PE 31:1

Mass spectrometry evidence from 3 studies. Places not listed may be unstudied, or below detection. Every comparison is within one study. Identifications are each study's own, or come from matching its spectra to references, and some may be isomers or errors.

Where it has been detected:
  young adult (Caenorhabditis elegans); 1 study
  cultured cells (Escherichia coli); 1 study
  alveolar macrophages (Mus musculus); 1 study